Polar metabolites of rat INS-1 pancreatic beta-cells in standard medium (HILIC, negative ion mode)

INS-1 is a rat insulinoma-derived beta-cell line widely used to study insulin secretion. Here the cells were kept for 24 h in RPMI-1640 with 11.1 mM glucose and fetal bovine serum, then extracted with methanol, acetonitrile and water. The extract was profiled by hydrophilic interaction chromatography with mass spectrometry in negative ion mode, which favours acidic and phosphorylated compounds.

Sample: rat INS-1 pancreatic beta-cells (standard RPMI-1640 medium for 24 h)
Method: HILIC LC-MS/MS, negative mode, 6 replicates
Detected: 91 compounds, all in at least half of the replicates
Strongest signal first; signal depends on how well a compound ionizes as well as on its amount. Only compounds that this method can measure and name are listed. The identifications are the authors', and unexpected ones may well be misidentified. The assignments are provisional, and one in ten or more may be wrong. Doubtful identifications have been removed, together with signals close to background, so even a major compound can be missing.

ADP; UDP-N-acetylglucosamine; Taurine; Pyroglutamic acid; ATP; Palmitic acid; Ketoleucine; Phosphate; Glutathione disulfide; Proline; Glutamic acid; Glycerophosphoethanolamine; Stearic acid; Oleic acid.
Citric acid; myo-Inositol; UTP; Inosine; Citrulline; Aspartic acid; Leucine; UDP-glucose; Glucose; Palmitoleic acid; PG 16:0_18:1; Linoleic acid; UDP-glucuronic acid; Myristic acid.
3-Phosphoglyceric acid; Malic acid; UMP; Uridine; GDP; Phenylalanine; Arginine; LPE 18:1; Pyruvic acid; GDP-fucose; Mannose 6-phosphate; Fructose 1,6-bisphosphate; Glycerophosphoric acid; LPE 16:0.
Lysine; GMP; Carbamoylaspartic acid; N-Acetylglucosamine 1-phosphate; PE 16:0_18:1; Phosphoenolpyruvic acid; cis-Aconitic acid; GTP; Docosahexaenoic acid; CMP; GDP-mannose; FA 20:1; Lactic acid; PC 36:2.
Fructose; Thiamine pyrophosphate; PE 18:0_18:2; FA 20:3; Tryptophan; Orotic acid; Glucose 1-phosphate; PE 36:2; FA 20:2; Ala-Asp; Folic acid; Serine; Succinic acid; ADP-ribose.
Acetyl-CoA; LPE 18:2; Pantothenic acid; Ala-Ala; FMN; PI 36:4; PI 36:2; PI 16:0_18:1; PC 38:4; LPA 16:0; PE P-16:0/20:4; SM 34:1;O2; CDP-choline; PI 36:1.
Biotin; Methionine sulfoxide; 2-Hydroxybutyric acid; LPA 18:1; Pseudouridine; Asp-Arg; Adenylosuccinic acid.

Adenine nucleotides and nucleotide sugars, led by ADP, UDP-N-acetylglucosamine and ATP, rank near the top, as do taurine and glutathione disulfide. Glycolytic intermediates such as 3-phosphoglycerate, fructose 1,6-bisphosphate and phosphoenolpyruvate are detected, along with free fatty acids and several phospholipids. Some vitamins found here, such as folic acid and biotin, are also supplied by the culture medium.